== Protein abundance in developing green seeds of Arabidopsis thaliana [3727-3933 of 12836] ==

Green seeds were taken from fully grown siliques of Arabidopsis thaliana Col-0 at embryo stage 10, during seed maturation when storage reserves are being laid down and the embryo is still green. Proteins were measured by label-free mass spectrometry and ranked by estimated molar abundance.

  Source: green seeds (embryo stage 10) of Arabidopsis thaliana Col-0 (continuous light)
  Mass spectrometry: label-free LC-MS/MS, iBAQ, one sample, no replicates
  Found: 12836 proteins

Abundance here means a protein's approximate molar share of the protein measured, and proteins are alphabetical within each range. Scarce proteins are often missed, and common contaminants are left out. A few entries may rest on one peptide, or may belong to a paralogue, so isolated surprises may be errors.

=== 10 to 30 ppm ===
  AAP1, Amino acid permease 1
  ABCB28, ABC transporter B family member 28
  ABCD1, ABC transporter D family member 1
  ABH1, Nuclear cap-binding protein subunit 1
  ACA2, Calcium-transporting ATPase 2, plasma membrane-type
  AIH, Agmatine deiminase
  AIR9, 187-kDa microtubule-associated protein AIR9
  ALDH2B7, Aldehyde dehydrogenase family 2 member B7, mitochondrial
  APL3, Glucose-1-phosphate adenylyltransferase large subunit 3, chloroplastic
  At1g06900, Nardilysin-like
  At1g07310, Calcium-dependent lipid-binding (CaLB domain) family protein
  At1g15060, Alpha/beta hydrolase family protein
  At1g18700, DNAJ heat shock N-terminal domain-containing protein
  At1g19880, Regulator of chromosome condensation (RCC1) family protein
  At1g21090, (thale cress) hypothetical protein
  At1g21350, At1g21350
  At1g21370, (thale cress) hypothetical protein
  At1g22280, Probable protein phosphatase 2C 9
  At1g26300, BSD domain-containing protein
  At1g26750, Small ribosomal subunit protein mS23
  At1g33680, KH domain-containing protein
  At1g56000, FAD/NAD(P)-binding oxidoreductase family protein
  At1g60730, Probable aldo-keto reductase 5
  At1g64760, Glucan endo-1,3-beta-glucosidase 8
  At1g64950, Cytochrome P450
  At1g65900, Plant/protein
  At1g66530, Arginine--tRNA ligase, cytoplasmic
  At1g67350, At1g67350
  At1g67950, RRM domain-containing protein
  At1g68185, Ubiquitin-like superfamily protein
  At1g72690, At1g72690
  At1g72960, Protein ROOT HAIR DEFECTIVE 3 homolog 1
  At1g80500, Trafficking protein particle complex subunit 2
  At1g80940, F23A5.30 protein
  At2g01600, Putative clathrin assembly protein At2g01600
  At2g02910, (thale cress) hypothetical protein
  At2g03640, At2g03640
  At2g16930, 50S ribosomal protein L27
  At2g30695, peptidylprolyl isomerase
  At2g30720, Uncharacterized protein At2g30720
  At2g31490, At2g31490
  At2g31725, (thale cress) hypothetical protein
  At2g37240, Thioredoxin-like protein AAED1, chloroplastic
  At2g37400, Uncharacterized protein
  At2g39750, Probable methyltransferase PMT11
  At2g41040, Uncharacterized methyltransferase At2g41040, chloroplastic
  At2g42975, (thale cress) hypothetical protein
  At3g01130, ATP synthase E chain
  At3g01800, Ribosome-recycling factor, chloroplastic
  At3g03650, AT3G03650 protein
  At3g07460, Transmembrane protein
  At3g08840, D-alanine-D-alanine ligase family
  At3g10130, Heme-binding-like protein At3g10130, chloroplastic
  At3g15710, signal peptidase I
  At3g25400, dCTP pyrophosphatase 1
  At3g45740, Hydrolase family protein / HAD-superfamily protein
  At3g47190, 2-oxoglutarate (2OG) and Fe(II)-dependent oxygenase superfamily protein
  At3g51250, Senescence/dehydration-associated protein At3g51250
  AT3G57220
  At3g57340, J domain-containing protein
  At3g59020, Importin beta-like SAD2 homolog
  At3g59480, Probable fructokinase-4
  At3g63000, NPL4-like protein 1
  At4g01410, At4g01410
  At4g09620, Uncharacterized protein At4g09620
  At4g10470, At4g10470
  At4g13615, At4g13612
  At4g15930, Dynein light chain
  At4g22758, Uncharacterized protein At4g22758
  At4g24730, Manganese-dependent ADP-ribose/CDP-alcohol diphosphatase
  At4g25180, At4g25180
  At4g29360, Glucan endo-1,3-beta-glucosidase 12
  At4g31530, NAD(P)-binding domain-containing protein
  At4g39510, (thale cress) hypothetical protein
  At5g05030, Neprosin PEP catalytic domain-containing protein
  At5g11330, FAD-binding domain-containing protein
  At5g13360, Auxin-responsive GH3 family protein
  At5g16730, WEB family protein At5g16730, chloroplastic
  At5g25070, Neurofilament light protein
  AT5G35430
  At5g38640, Translation initiation factor eIF2B subunit delta
  At5g45170, Haloacid dehalogenase-like hydrolase (HAD) superfamily protein
  At5g52580, TBC1 domain family member 15
  At5g52970, Thylakoid lumenal 15.0 kDa protein 2, chloroplastic
  At5g56260, Putative 4-hydroxy-4-methyl-2-oxoglutarate aldolase 3
  At5g57950, PDZ domain-containing protein
  At5g59940, Cysteine/Histidine-rich C1 domain family protein
  At5g67150, HXXXD-type acyl-transferase family protein
  ATG18A, Autophagy-related protein 18a
  atpI, ATP synthase subunit a, chloroplastic
  BSK1, Serine/threonine-protein kinase BSK1
  BUB3.1, Mitotic checkpoint protein BUB3.1
  CALS10, Callose synthase 10
  CARK1, Receptor-like cytoplasmic kinase 1
  CBSCBSPB3, CBS domain-containing protein CBSCBSPB3
  CHR11, ISWI chromatin-remodeling complex ATPase CHR11
  CID12, Polyadenylate-binding protein-interacting protein 12
  CKL2, Casein kinase 1-like protein 2
  CKX1, Cytokinin dehydrogenase 1
  COG1, Conserved oligomeric Golgi complex subunit 1
  CP2, 2-oxoglutarate and iron-dependent oxygenase domain-containing protein CP2
  CPFTSY, Cell division protein FtsY homolog, chloroplastic
  CPK5, Calcium-dependent protein kinase 5
  CPSF160, Cleavage and polyadenylation specificity factor subunit 1
  CSN7, COP9 signalosome complex subunit 7
  CUL4, Cullin-4
  CWINV3, Beta-fructofuranosidase, insoluble isoenzyme CWINV3
  CXE4, Probable carboxylesterase 4, mitochondrial
  CYP77A4, Cytochrome P450 77A4
  DBP, Remorin
  DEGP5, Protease Do-like 5, chloroplastic
  DEGP9, Protease Do-like 9
  DF1, Trihelix transcription factor DF1
  DOX2, Alpha-dioxygenase 2
  DUT, Deoxyuridine 5'-triphosphate nucleotidohydrolase
  EBP2, Probable rRNA-processing protein EBP2 homolog
  ECA4, Calcium-transporting ATPase 4, endoplasmic reticulum-type
  EMB86, Alanine--tRNA ligase, chloroplastic/mitochondrial
  EXO84B, Exocyst complex component EXO84B
  FCLY, Farnesylcysteine lyase
  FDC2, Ferredoxin C 2, chloroplastic
  FIM1, Fimbrin-1
  FLA18, Fasciclin-like arabinogalactan protein 18
  FLN2, Fructokinase-like 2, chloroplastic
  FPP4, Filament-like plant protein 4
  GA2, Ent-kaur-16-ene synthase, chloroplastic
  GAMT2, Gibberellic acid methyltransferase 2
  GAUT10, Probable galacturonosyltransferase 10
  GCD1, Small ribosomal subunit protein mS75
  GLUTRBP, Glutamyl-tRNA reductase-binding protein, chloroplastic
  GPL1, GLABROUS1 enhancer-binding protein-like 1
  GPP2, (DL)-glycerol-3-phosphatase 2
  HIPP25, Heavy metal-associated isoprenylated plant protein 25
  HSP21.7, 21.7 kDa class VI heat shock protein
  IAR1, IAA-alanine resistance protein 1
  IDH2, Isocitrate dehydrogenase [NAD] regulatory subunit 2, mitochondrial
  IMK3, Probable leucine-rich repeat receptor-like protein kinase IMK3
  IMPA3, Importin subunit alpha-3
  IPK, Isopentenyl phosphate kinase
  IWS1, Protein IWS1 homolog 1
  JAR1, Jasmonoyl--L-amino acid synthetase JAR1
  KAKU4, Protein KAKU4
  LIS, U4/U6 small nuclear ribonucleoprotein PRP4-like protein
  LPEAT1, Lysophospholipid acyltransferase LPEAT1
  LPPG, Lipid phosphate phosphatase gamma
  LTP8, Non-specific lipid-transfer protein 8
  MAG5, Protein transport protein SEC16A homolog
  MKK2, Mitogen-activated protein kinase kinase 2
  MOR1, Protein MOR1
  NAPRT1, Nicotinate phosphoribosyltransferase 1
  NCA1, Protein NCA1
  NCER2, Neutral ceramidase 2
  NHD1, Sodium/proton antiporter 1
  NHL10, NDR1/HIN1-like protein 10
  NIC1, Nicotinamidase 1
  NIP1-2, Aquaporin NIP1-2
  OBAP2B, Oil body-associated protein 2B
  OEP64, Outer envelope protein 64, chloroplastic
  OVA5, Lysine--tRNA ligase, chloroplastic/mitochondrial
  PATL5, Patellin-5
  PDX11, Pyridoxal 5'-phosphate synthase subunit PDX1.1
  PFD1, Prefoldin subunit 1
  PIP1.4, Probable aquaporin PIP1-4
  PKP3, Plastidial pyruvate kinase 3, chloroplastic
  PP7, Serine/threonine-protein phosphatase 7
  PSD3, Phosphatidylserine decarboxylase proenzyme 3
  PUX9, Plant UBX domain-containing protein 9
  QUA2, Probable pectin methyltransferase QUA2
  RABA1B, Ras-related protein RABA1b
  RBM25, RNA-binding motif protein 25
  RECA, DNA repair protein recA homolog 1, chloroplastic
  RF4, Putative E3 ubiquitin-protein ligase RF4
  RGLG4, E3 ubiquitin-protein ligase RGLG4
  RH40, DEAD-box ATP-dependent RNA helicase 40
  RHM3, Trifunctional UDP-glucose 4,6-dehydratase/UDP-4-keto-6-deoxy-D-glucose 3,5-epimerase/UDP-4-keto-L-rhamnose-reductase RHM3
  RLP4, Receptor-like protein 4
  RLP55, Receptor-like protein 55
  RPN1B, 26S proteasome non-ATPase regulatory subunit 2 homolog B
  rps15, Small ribosomal subunit protein uS15c
  SAMC1, S-adenosylmethionine carrier 1, chloroplastic/mitochondrial
  SAT5, Serine acetyltransferase 5
  SCY2, Preprotein translocase subunit SCY2, chloroplastic
  SDH2-2, Succinate dehydrogenase [ubiquinone] iron-sulfur subunit 2, mitochondrial
  SERGT1, Peptidyl serine alpha-galactosyltransferase
  SF1, Splicing factor-like protein 1
  SH3P3, SH3 domain-containing protein 3
  SKP1A, SKP1-like protein 1A
  SP1L2, Protein SPIRAL1-like 2
  SPP3B, Probable sucrose-phosphatase 3b
  STA1, Protein STABILIZED1
  STP5, Sugar transport protein 5
  STR9, Rhodanese-like domain-containing protein 9, chloroplastic
  SUC2, Sucrose transport protein SUC2
  TATB, Sec-independent protein translocase protein TATB, chloroplastic
  TFIIS, Transcription elongation factor TFIIS
  THIC, Phosphomethylpyrimidine synthase, chloroplastic
  TRM112A, Multifunctional methyltransferase subunit TRM112 homolog A
  TRN1, Transportin-1
  TUBB8, Tubulin beta-8 chain
  UCH2, Ubiquitin carboxyl-terminal hydrolase 2
  VHA-a1, V-type proton ATPase subunit a1
  VPS11, Vacuolar protein-sorting-associated protein 11 homolog
  VPS54, Vacuolar protein sorting-associated protein 54, chloroplastic
  VPS60-1, Vacuolar protein sorting-associated protein 60.1
  VRN1, B3 domain-containing transcription factor VRN1
  WDR26, WD repeat-containing protein 26 homolog
  YLMG1-2, YlmG homolog protein 1-2, chloroplastic